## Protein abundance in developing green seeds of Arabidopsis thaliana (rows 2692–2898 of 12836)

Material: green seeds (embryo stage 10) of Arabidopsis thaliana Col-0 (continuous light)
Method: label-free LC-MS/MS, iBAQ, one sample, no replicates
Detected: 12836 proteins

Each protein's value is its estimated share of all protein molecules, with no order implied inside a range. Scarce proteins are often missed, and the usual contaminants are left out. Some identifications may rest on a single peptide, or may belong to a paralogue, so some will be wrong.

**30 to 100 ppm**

| gene name | description |
| --- | --- |
| ABCI7 | Protein ABCI7, chloroplastic |
| ACX1.2 | Putative peroxisomal acyl-coenzyme A oxidase 1.2 |
| AGL11 | Agamous-like MADS-box protein AGL11 |
| AGO2 | Protein argonaute 2 |
| AHA10 | ATPase 10, plasma membrane-type |
| AHL11 | AT-hook motif nuclear-localized protein 11 |
| AIP1-2 | Actin-interacting protein 1-2 |
| AK1 | Aspartokinase 1, chloroplastic |
| AKR4C9 | NADPH-dependent aldo-keto reductase, chloroplastic |
| APY2 | Apyrase 2 |
| AT1G14130 |  |
| At1g21400 | 2-oxoisovalerate dehydrogenase subunit alpha 1, mitochondrial |
| At1g24735 | S-adenosyl-L-methionine-dependent methyltransferases superfamily protein |
| At1g27190 | Probable inactive receptor kinase At1g27190 |
| At1g28680 | (thale cress) hypothetical protein |
| At1g33040 | Nascent polypeptide-associated complex subunit alpha-like protein 5 |
| At1g33590 | Leucine-rich repeat (LRR) family protein |
| At1g35190 | Fe2OG dioxygenase domain-containing protein |
| At1g43666 | Bifunctional inhibitor/plant lipid transfer protein/seed storage helical domain-containing protein |
| At1g43910 | AAA-ATPase At1g43910 |
| At1g51650 | ATP synthase subunit epsilon, mitochondrial |
| At1g54220 | Dihydrolipoyllysine-residue acetyltransferase component 3 of pyruvate dehydrogenase complex, mitochondrial |
| At1g55265 | Uncharacterized protein |
| At1g68220 | Aerobic coproporphyrinogen-III oxidase (DUF1218) |
| At1g68590 | Small ribosomal subunit protein cS23z |
| At1g69510 | cAMP-regulated phosphoprotein 19-related protein |
| At1g76020 | Thioredoxin-like fold domain-containing protein |
| At1g77520 | At1g77520 |
| At2g07360 | Uncharacterized protein At2g07360 |
| At2g18510 | Splicing factor 3B subunit 4 |
| At2g20280 | Zinc finger CCCH domain-containing protein 21 |
| At2g33220 | NADH dehydrogenase [ubiquinone] 1 alpha subcomplex subunit 13-B |
| At2g37500 | Arginine biosynthesis bifunctional protein ArgJ, chloroplastic |
| At2g39795 | Uncharacterized protein At2g39795, mitochondrial |
| At2g40730 | CTEXP |
| At2g46140 | Desiccation-related protein At2g46140 |
| AT2G47960 |  |
| At3g01520 | Universal stress protein A-like protein |
| At3g02880 | Probable inactive receptor kinase At3g02880 |
| At3g05190 | Branched-chain-amino-acid aminotransferase-like protein 1 |
| At3g15980 | Coatomer subunit beta'-3 |
| At3g18270 | Dipeptide epimerase |
| At3g19240 | Dem protein |
| At3g45190 | SIT4 phosphatase-associated family protein |
| AT3G51610 |  |
| At3g54085 | At3g54082 |
| At3g58450 | (thale cress) hypothetical protein |
| At4g02290 | Endoglucanase 17 |
| At4g03200 | Uncharacterized protein At4g03200 |
| At4g09520 | Uncharacterized protein AT4g09520 |
| AT4G12700 |  |
| At4g12980 | Cytochrome b561 and DOMON domain-containing protein At4g12980 |
| At4g22110 | Alcohol dehydrogenase-like 5 |
| At4g26870 | Aspartate--tRNA ligase 1, cytoplasmic |
| At4g27450 | (thale cress) hypothetical protein |
| At4g29490 | Xaa-Pro dipeptidase |
| At4g31830 | (thale cress) hypothetical protein |
| At4g32680 | Transmembrane protein |
| At4g39150 | AT4g39150/T22F8_50 |
| At5g02050 | At5g02050 |
| At5g03345 | Membrane magnesium transporter |
| At5g03460 | (thale cress) hypothetical protein |
| At5g05020 | Pollen Ole e 1 allergen and extensin family protein |
| AT5G11720 |  |
| At5g14170 | SWI/SNF complex component SNF12 homolog |
| At5g16010 | 3-oxo-5-alpha-steroid 4-dehydrogenase family protein |
| At5g16590 | Probable inactive receptor kinase At5g16590 |
| AT5G17070 |  |
| At5g19370 | Rhodanese-like/PpiC domain-containing protein 12, chloroplastic |
| At5g19485 | Translation initiation factor eIF2B subunit gamma |
| At5g23575 | Uncharacterized protein At5g23575 |
| At5g28740 | Uncharacterized protein |
| AT5G42090 |  |
| At5g42220 | AT5g42220/K5J14_2 |
| At5g42570 | Endoplasmic reticulum transmembrane protein |
| AT5G51400 |  |
| At5g53620 | DUF7725 domain-containing protein |
| At5g58800 | Probable NAD(P)H dehydrogenase (quinone) FQR1-like 3 |
| At5g64030 | Probable methyltransferase PMT26 |
| At5g64430 | At5g64430 |
| ATHX | Thioredoxin X, chloroplastic |
| BGAL2 | Beta-galactosidase 2 |
| BIG3 | Brefeldin A-inhibited guanine nucleotide-exchange protein 3 |
| BRIX1-2 | Ribosome biogenesis protein BRX1 homolog 2 |
| CCB1 | Protein COFACTOR ASSEMBLY OF COMPLEX C SUBUNIT B CCB1, chloroplastic |
| CCT6A | T-complex protein 1 subunit zeta 1 |
| CLPX1 | CLP protease regulatory subunit CLPX1, mitochondrial |
| CPN10-1 | 10 kDa chaperonin 1, chloroplastic |
| CPN60B2 | Chaperonin 60 subunit beta 2, chloroplastic |
| CSN3 | COP9 signalosome complex subunit 3 |
| CSN6A | COP9 signalosome complex subunit 6a |
| CYP23 | Peptidyl-prolyl cis-trans isomerase CYP23 |
| CYP71B9 | Cytochrome P450 71B9 |
| DHNAT2 | 1,4-dihydroxy-2-naphthoyl-CoA thioesterase 2 |
| DIR19 | Dirigent protein 19 |
| DIR7 | Dirigent protein 7 |
| ECA2 | Calcium-transporting ATPase 2, endoplasmic reticulum-type |
| EMB2731 | ER membrane protein complex subunit 8/9 homolog |
| emb2734 |  |
| ENDO1 | Endonuclease 1 |
| ERDJ2B | DnaJ protein ERDJ2B |
| ETFB | Electron transfer flavoprotein subunit beta, mitochondrial |
| FER | Receptor-like protein kinase FERONIA |
| FFC | Signal recognition particle subunit SRP54, chloroplastic |
| FKBP13 | Peptidyl-prolyl cis-trans isomerase FKBP13, chloroplastic |
| FLA2 | Fasciclin-like arabinogalactan protein 2 |
| FTIP4 | FT-interacting protein 4 |
| FTSH11 | ATP-dependent zinc metalloprotease FTSH 11, chloroplastic/mitochondrial |
| GAE6 | UDP-glucuronate 4-epimerase 6 |
| GER2 | Putative GDP-L-fucose synthase 2 |
| GGP3 | Gamma-glutamyl peptidase 3 |
| GLCAK1 | Glucuronokinase 1 |
| GLYR2 | Glyoxylate/succinic semialdehyde reductase 2, chloroplastic |
| GMII | Alpha-mannosidase 2 |
| GRF1 | 14-3-3-like protein GF14 chi |
| GRF3 | 14-3-3-like protein GF14 psi |
| GRF5 | 14-3-3-like protein GF14 upsilon |
| GSTF8 | Glutathione S-transferase F8, chloroplastic |
| HHL1 | Protein HHL1, chloroplastic |
| HIPP07 | Heavy metal-associated isoprenylated plant protein 7 |
| HISN8 | Histidinol dehydrogenase, chloroplastic |
| HMT-2 | Homocysteine S-methyltransferase 2 |
| HNL | Alpha-hydroxynitrile lyase |
| HOL3 | Probable thiol methyltransferase 2 |
| HSP70-15 | Heat shock 70 kDa protein 15 |
| HVA22B | HVA22-like protein b |
| HXK2 | Hexokinase-2 |
| JAL16 | Jacalin-related lectin 16 |
| KAO1 | Ent-kaurenoic acid oxidase 1 |
| KPHMT1 | 3-methyl-2-oxobutanoate hydroxymethyltransferase 1, mitochondrial |
| LA1 | La protein 1 |
| LARP1B | La-related protein 1B |
| LEA46 | Late embryogenesis abundant protein 46 |
| LFR | Armadillo repeat-containing protein LFR |
| LPR2 | Multicopper oxidase LPR2 |
| LRR1 | Leucine-rich repeat protein 1 |
| LTP9 | Non-specific lipid-transfer protein 9 |
| MAP1A | Methionine aminopeptidase 1A |
| MES16 | pFDCC methylesterase MES16 |
| ML5 | Protein MEI2-like 5 |
| MSBP2 | Membrane steroid-binding protein 2 |
| MSI2 | WD-40 repeat-containing protein MSI2 |
| MTV1 | Protein MODIFIED TRANSPORT TO THE VACUOLE 1 |
| MTX1 | Mitochondrial outer membrane import complex protein METAXIN |
| ND1 | NADH-ubiquinone oxidoreductase chain 1 |
| NIFU4 | NifU-like protein 4, mitochondrial |
| NPF8.1 | Protein NRT1/ PTR FAMILY 8.1 |
| NTR1 | Thioredoxin reductase 1, mitochondrial |
| OEP21B | Outer envelope pore protein 21B, chloroplastic |
| OEP7 | Outer envelope membrane protein 7 |
| OPR3 | 12-oxophytodienoate reductase 3 |
| ORP3B | Oxysterol-binding protein-related protein 3B |
| PABN2 | Polyadenylate-binding protein 2 |
| PAS1 | Peptidyl-prolyl cis-trans isomerase PASTICCINO1 |
| PDCB3 | PLASMODESMATA CALLOSE-BINDING PROTEIN 3 |
| PEX11C | Peroxisomal membrane protein 11C |
| PEX7 | Peroxisome biogenesis protein 7 |
| PHB6 | Prohibitin-6, mitochondrial |
| POX1 | Proline dehydrogenase 1, mitochondrial |
| PP2AA1 | Serine/threonine-protein phosphatase 2A 65 kDa regulatory subunit A alpha isoform |
| PPD1 | PsbP domain-containing protein 1, chloroplastic |
| PRL1 | Protein pleiotropic regulatory locus 1 |
| PUR2 | Phosphoribosylamine--glycine ligase, chloroplastic |
| PVA13 | Vesicle-associated protein 1-3 |
| PYRD | Dihydroorotate dehydrogenase (quinone), mitochondrial |
| RBG3 | Glycine-rich RNA-binding protein 3, mitochondrial |
| RBL15 | Rhomboid-like protein 15 |
| RBP47B' | Polyadenylate-binding protein RBP47B' |
| RGLG2 | E3 ubiquitin-protein ligase RGLG2 |
| RH6 | DEAD-box ATP-dependent RNA helicase 6 |
| RNJ | Ribonuclease J |
| ROD1 | Phosphatidylcholine:diacylglycerol cholinephosphotransferase 1 |
| RPA2A | Replication protein A 32 kDa subunit A |
| rpl20 | Large ribosomal subunit protein bL20c |
| RPL35AD | Large ribosomal subunit protein eL33x |
| RPN5A | 26S proteasome non-ATPase regulatory subunit 12 homolog A |
| RPP2D | Large ribosomal subunit protein P2w |
| SEC10a | Exocyst complex component SEC10a |
| SEC23A | Protein transport protein SEC23 A |
| SEC8 | Exocyst complex component SEC8 |
| sks17 |  |
| SRC2 | Protein SRC2 homolog |
| SRP9 | Signal recognition particle 9 kDa protein |
| STKL1 | Transcription factor STKL1 |
| SYP132 | Syntaxin-132 |
| TFCB | Tubulin-folding cofactor B |
| TIC56 | Protein TIC 56, chloroplastic |
| TIM17-2 | Mitochondrial import inner membrane translocase subunit TIM17-2 |
| TOL9 | TOM1-like protein 9 |
| TOM7-1 | Mitochondrial import receptor subunit TOM7-1 |
| U1A | U1 small nuclear ribonucleoprotein A |
| U2AF65B | Splicing factor U2af large subunit B |
| UBC27 | Ubiquitin-conjugating enzyme E2 27 |
| UFD1 |  |
| UGT71C4 | Flavonol 3-O-glucosyltransferase UGT71C4 |
| UGT84A3 | UDP-glycosyltransferase 84A3 |
| UGT86A2 | UDP-glycosyltransferase 86A2 |
| UGT88A1 | UDP-glycosyltransferase 88A1 |
| VAMP711 | Vesicle-associated membrane protein 711 |
| VHA-d2 | V-type proton ATPase subunit d2 |
| VPS51 | Vacuolar protein sorting-associated protein 51 homolog |
| WDL5 | Protein WVD2-like 5 |
| WHY2 | Single-stranded DNA-binding protein WHY2, mitochondrial |
| XDH1 | Xanthine dehydrogenase 1 |
| XEG113 | Arabinosyltransferase XEG113 |
| XPO1 | Protein EXPORTIN 1A |
| XXT2 | Xyloglucan 6-xylosyltransferase 2 |